Title: Arg-Val

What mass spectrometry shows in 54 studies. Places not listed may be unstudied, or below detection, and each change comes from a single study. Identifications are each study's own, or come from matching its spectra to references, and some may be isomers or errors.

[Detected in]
feces (Homo sapiens): 11 studies
feces (Mus musculus): 10 studies
cecal contents (Mus musculus): 3 studies
liver (Mus musculus): 3 studies
intestinal contents (Larimichthys crocea): 2 studies
intestinal contents (Acrossocheilus fasciatus): 1 study
whole plant (Arabidopsis thaliana): 1 study
fruiting body (Auricularia heimuer): 1 study
blood serum (Bos taurus): 1 study
seed (Chenopodium album): 1 study
seed (Chenopodium formosanum): 1 study
seed (Chenopodium quinoa): 1 study
cultured cells (Chlorella): 1 study
cultured cells (Coscinodiscus granii with Lagenisma coscinodisci): 1 study
intestinal contents (Cyprinus carpio): 1 study
cecal contents (Gallus gallus): 1 study
liver (Gallus gallus): 1 study
cultured cells (Hannaella zeae): 1 study
bronchoalveolar lavage fluid (Homo sapiens): 1 study
stomach (Homo sapiens): 1 study
AGS cells (Homo sapiens): 1 study
semen (Homo sapiens): 1 study
intestinal contents (Micropterus salmoides): 1 study
heart left ventricle (Mus musculus): 1 study
feces (Mus musculus with Rhizopus microsporus): 1 study
tumor-associated macrophages (Mus musculus): 1 study
feces (Mus musculus with Limosilactobacillus fermentum): 1 study
intestine (Mus musculus): 1 study
gut contents (Mus musculus): 1 study
intestinal contents (Mus musculus): 1 study
intestinal contents (Mus musculus with Escherichia coli): 1 study
stomach (Mus musculus): 1 study
rumen contents (Ovis aries): 1 study
gill (Penaeus vannamei): 1 study
liver (Rattus norvegicus): 1 study
blood plasma (Rattus norvegicus): 1 study

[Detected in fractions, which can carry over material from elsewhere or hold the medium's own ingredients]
cultured cells, culture medium (Lacticaseibacillus rhamnosus): 1 study
cultured cells, culture medium (Limosilactobacillus fermentum): 1 study
cultured cells, culture medium (Streptomyces sp. HU2014): 1 study
cultured cells, culture medium (Weissella confusa): 1 study

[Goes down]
cecal contents of mice | intestinal Muc2 knockout vs wild type, both with cerulein-induced acute pancreatitis | 1.9x (n=5)
human stool | post-cholecystectomy diarrhea vs healthy | 3.1x (n=17)
feces of mice | DSS-induced colitis vs healthy | 2.1x (n=9)